Metabolites of germinal vesicle-stage pig oocytes detected by positive-mode HILIC LC-MS

Immature, germinal vesicle-stage oocytes were collected from pig ovaries obtained at slaughter, freed of surrounding cumulus cells with hyaluronidase and washed before freezing. Pooled oocytes were extracted with methanol/acetonitrile and analysed by hydrophilic-interaction liquid chromatography–mass spectrometry in positive ion mode, which favours basic and zwitterionic compounds such as choline phospholipids, amino acids and nucleobases.

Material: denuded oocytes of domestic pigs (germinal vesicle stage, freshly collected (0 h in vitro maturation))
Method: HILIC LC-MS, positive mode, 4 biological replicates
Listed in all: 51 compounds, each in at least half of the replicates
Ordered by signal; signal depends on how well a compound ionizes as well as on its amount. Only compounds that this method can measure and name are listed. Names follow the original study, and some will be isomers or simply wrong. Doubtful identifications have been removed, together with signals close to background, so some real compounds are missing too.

rank	molecule
1	PC 16:0_18:1
2	Hypoxanthine
3	Arginine
4	MG 18:2
5	Betaine
6	SM 34:1;O2
7	Creatine
8	PC 16:0_16:0
9	PC 18:1_18:1
10	PE O-18:1_20:4
11	Nicotinamide
12	5'-Methylthioadenosine
13	MG 18:1
14	SM 18:1;O2/18:0
15	PE 18:0_18:2
16	Sphingosine
17	Leucine
18	Histidine
19	PE 16:0_18:1
20	Urea
21	Carnitine
22	SM 18:1;O2/24:1
23	LPC 16:0
24	Cystine
25	Phenylalanine
26	Leu-Leu
27	Pro-Ala
28	Pro-Leu
29	LPC 18:1
30	Glutamic acid
31	PC P-18:0/20:4
32	Glutamine
33	Methionine
34	CAR 2:0
35	PE 16:0_22:6
36	LPE 18:1
37	Lys-Ala
38	SM 18:1;O2/22:0
39	Glutathione disulfide
40	Citrulline
41	Phosphocreatine
42	LPE 16:0
43	CAR 5:0
44	CAR 4:0
45	PC O-16:0/18:1
46	CAR 3:0
47	Ala-Ala
48	Aspartic acid
49	Phe-Ala
50	AMP
51	Uridine

Phosphatidylcholine PC 16:0_18:1 and sphingomyelin SM 34:1;O2 are prominent membrane lipids here, with hypoxanthine, arginine, betaine and creatine leading the polar metabolites. Hypoxanthine is a purine also abundant in follicular fluid, so some of it may have been carried over from the follicular environment. Several short-chain acylcarnitines and glutathione disulfide are detected at low signal.